Title: Metabolites in human kidney tissue adjacent to clear cell renal cell carcinoma (positive-mode LC-MS)

Non-tumour kidney tissue was taken next to clear cell renal cell carcinoma at surgical resection. Methanol extracts were analysed by untargeted reverse-phase LC-MS in positive ionisation mode. This mode favours choline-containing lipids, acylcarnitines, amino acids and other basic or neutral compounds.

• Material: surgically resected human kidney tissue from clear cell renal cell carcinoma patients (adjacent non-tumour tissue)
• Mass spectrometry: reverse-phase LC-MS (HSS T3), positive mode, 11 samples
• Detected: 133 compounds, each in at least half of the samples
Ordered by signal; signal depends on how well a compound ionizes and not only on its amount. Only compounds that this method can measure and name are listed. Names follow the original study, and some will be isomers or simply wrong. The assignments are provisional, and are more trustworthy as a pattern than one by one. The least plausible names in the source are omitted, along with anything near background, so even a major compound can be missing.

Rank	Molecule	Found in
1	LPC 16:0	11/11
2	LPC 18:0	11/11
3	PC 16:0_18:2	11/11
4	PC 16:0_18:1	11/11
5	LPC 18:1	11/11
6	LPE 16:0	11/11
7	PC 34:2	11/11
8	LPC	11/11
9	Choline	11/11
10	LPC 18:2	11/11
11	PC 36:4	11/11
12	PC 36:3	11/11
13	PC 18:2_18:2	11/11
14	Nicotinamide	11/11
15	PC 18:1_18:2	11/11
16	PC 18:0_18:2	11/11
17	Proline	11/11
18	Tryptophan	11/11
19	CAR 16:0	11/11
20	Betaine	11/11
21	PC 18:1_18:1	11/11
22	PC 38:4	11/11
23	LPC P-16:0	11/11
24	Phenylacetylglutamine	11/11
25	Arginine	11/11
26	Carnitine	11/11
27	Pantothenic acid	11/11
28	Tyrosine	11/11
29	PC 38:5	11/11
30	LPC 16:1	11/11
31	PC 32:1	11/11
32	PC 18:0_20:4	11/11
33	PC 32:0	11/11
34	PC 34:3	11/11
35	PC P-16:0/20:4	11/11
36	Methionine	11/11
37	PC 38:6	11/11
38	Creatinine	11/11
39	CAR 18:1	11/11
40	Isoleucine	11/11
41	LPC 17:0	11/11
42	Lysine	11/11
43	PC 36:1	11/11
44	LPC 20:4	11/11
45	PC 14:0_18:0	11/11
46	PC O-16:0_20:4	11/11
47	PC 16:0_16:0	11/11
48	CAR 4:0	11/11
49	ADMA	11/11
50	Threonine	11/11
51	LPC 14:0	11/11
52	Phosphocholine	11/11
53	CAR 5:0	11/11
54	LPC O-16:0	11/11
55	Valine	11/11
56	CAR 3:0	11/11
57	Histidine	11/11
58	PC 38:3	11/11
59	ADMA or SDMA	11/11
60	CAR 16:1	11/11
61	PC P-16:0/18:2	11/11
62	PC 16:0_P-18:1	11/11
63	CAR 2:0	11/11
64	PC 16:0_20:5	11/11
65	Adenosine	11/11
66	Guanidoacetic acid	11/11
67	LPC 22:6	11/11
68	LPC 20:3	11/11
69	N2,N2-Dimethylguanosine	11/11
70	Sphingosine	11/11
71	1-Methyladenosine	11/11
72	PC 18:1_P-18:1	11/11
73	Ornithine	11/11
74	PC 16:0/P-18:1	11/11
75	CAR 14:0	11/11
76	Pro-Ile	11/11
77	Creatine	11/11
78	PS 18:0_18:1	11/11
79	Pipecolic acid	11/11
80	3-Hydroxyisovalerylcarnitine	11/11
81	PC 16:0/P-16:0	11/11
82	PC 40:6	11/11
83	Phosphoethanolamine	11/11
84	PC 30:0	11/11
85	CAR 4:0;OH	11/11
86	Kynurenine	11/11
87	SM 18:1;O2/18:1	11/11
88	N-Acetylglucosamine	11/11
89	Glutamine	11/11
90	3-Phosphoglyceric acid	11/11
91	LPC 22:5	11/11
92	CAR 6:0	11/11
93	gamma-Glu-Leu	11/11
94	Riboflavin	11/11
95	PC 40:5	11/11
96	CAR 14:1	11/11
97	N6,N6,N6-Trimethyllysine	11/11
98	FAD	11/11
99	1-Methylnicotinamide	11/11
100	Trimethylamine N-oxide	11/11
101	Cystine	11/11
102	AMP	11/11
103	2-Aminoadipic acid	11/11
104	S-Adenosylhomocysteine	11/11
105	gamma-Glu-Phe	11/11
106	Ile-Pro	11/11
107	N6-Methyladenosine	11/11
108	N1-Methyl-2-pyridone-5-carboxamide	11/11
109	CAR 12:0	11/11
110	Gly-Leu	11/11
111	Guanine	11/11
112	CAR 8:0	11/11
113	CAR 14:2	11/11
114	1-Methylhistidine	11/11
115	Kynurenic acid	11/11
116	CAR 10:1	11/11
117	Indole-3-acetic acid	11/11
118	Cysteine	11/11
119	Leu-Phe	11/11
120	Ergothioneine	11/11
121	Biliverdin	11/11
122	Leu-Leu	11/11
123	2-Methylbutyrylcarnitine	11/11
124	N-Acetylneuraminic acid	11/11
125	CAR 10:0	11/11
126	FMN	11/11
127	5'-Methylthioadenosine	11/11
128	N-Acetyltryptophan	11/11
129	N-Acetylarginine	11/11
130	CAR 12:1	11/11
131	S-Adenosylmethionine	11/11
132	Caffeine	8/11
133	Bilirubin	6/11

Lysophosphatidylcholines and phosphatidylcholines dominate, led by LPC 16:0, together with choline, nicotinamide and betaine. Acylcarnitines are detected across chain lengths from acetylcarnitine to CAR 18:1.